== Metabolites detected in Komagataella phaffii cells producing β-lactoglobulin (HILIC, positive ion mode) ==

Komagataella phaffii is a yeast commonly used as a host for secreted recombinant proteins. Strains making bovine or feline β-lactoglobulin were cultivated in 5-L bioreactors on glucose or ethanol feeds without methanol, and cells were collected early and late in fermentation. Intracellular metabolites were extracted cold and analysed by hydrophilic-interaction LC-MS/MS in positive ion mode.

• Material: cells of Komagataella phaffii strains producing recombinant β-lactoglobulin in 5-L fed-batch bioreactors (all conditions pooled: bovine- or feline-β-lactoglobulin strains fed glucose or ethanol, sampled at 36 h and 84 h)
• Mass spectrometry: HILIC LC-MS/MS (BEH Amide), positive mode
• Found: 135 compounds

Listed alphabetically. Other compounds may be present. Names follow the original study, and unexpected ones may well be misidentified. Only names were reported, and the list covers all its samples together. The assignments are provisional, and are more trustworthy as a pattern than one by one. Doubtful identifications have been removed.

• 1-Methylguanosine
• 4'-Phosphopantothenic acid
• Adenine
• Adenosine
• ADP
• ADP-ribose
• Ala-Ala
• Ala-Leu
• AMP
• Arg-Ala
• Arg-Gln
• Arg-Glu
• Arg-Phe
• Arg-Pro
• Asn-Arg
• Asn-Lys
• Asp-Arg
• Asp-Glu
• Asp-Lys
• Asparagine
• Aspartic acid
• CAR 2:0
• Carnitine
• CDP-ethanolamine
• Choline
• CMP
• Coenzyme A
• Cystathionine
• Cytidine
• Deoxyadenosine
• Deoxyinosine
• Dephospho-CoA
• Dihydrouridine
• FMN
• GABA
• gamma-Glu-Ala
• gamma-Glu-Gln
• gamma-Glu-Glu
• gamma-Glu-Leu
• Gln-Lys
• Glu-Arg
• Glu-His
• Glutamine
• Gly-Arg
• Gly-Glu
• Gly-Pro
• Gly-Val
• Glycerol 3-phosphate
• Glycerophosphocholine
• Glycerophosphoethanolamine
• GMP
• Guanine
• Guanosine
• His-Glu
• His-Ile
• His-Val
• Hypoxanthine
• Ile-Asp
• Ile-Thr
• Ile-Val
• Inosine
• Isoleucine
• Leu-Ile
• Leu-Lys
• Leucine
• LPC 14:0
• LPC 18:0
• LPC 18:2
• LPE 18:1
• LPI 18:0
• LPI 18:1
• LPI 18:2
• LPS 18:1
• Lys-Ala
• Lys-Glu
• Lys-Gly
• Lys-Leu
• Lys-Val
• Met-Val
• Methionine
• Methionine sulfoxide
• N-Acetylglucosamine 6-phosphate
• N2,N2-Dimethylguanosine
• N6-Acetyllysine
• NAD+
• NADPH
• Nicotinamide riboside
• Nicotinic acid mononucleotide
• NMN
• PA 16:1_18:1
• Pantetheine
• PC 16:0_18:1
• PC 16:1_16:1
• PC 18:1_18:1
• PC 34:2
• PE 16:0_18:1
• Phe-Lys
• Phenylalanine
• Phosphocholine
• PI 16:1_18:1
• PI 18:1_18:1
• Pro-Ala
• Pro-Ile
• Pro-Leu
• Pro-Lys
• Pro-Met
• Pro-Phe
• Pro-Pro
• Pro-Ser
• Pro-Thr
• Pro-Val
• Proline
• PS 16:0_16:1
• PS 16:0_18:1
• S-Adenosylhomocysteine
• S-Adenosylmethionine
• SAICAR
• Ser-Pro
• Ser-Val
• Thiamine
• Thiamine pyrophosphate
• Thr-Leu
• Trehalose
• Trp-Ala
• Trp-Ser
• Tryptophan
• Tyr-Ile
• Tyrosine
• UMP
• Uridine
• Val-Gly
• Val-Phe
• Val-Pro
• Val-Val
• Valine

The list gives names only, with no amounts. Many short dipeptides and several γ-glutamyl dipeptides are reported, as expected from protein turnover and glutathione metabolism. The methyl cycle is represented by S-adenosylmethionine and S-adenosylhomocysteine, and cofactors by NAD+, NADPH, coenzyme A, FMN and thiamine pyrophosphate.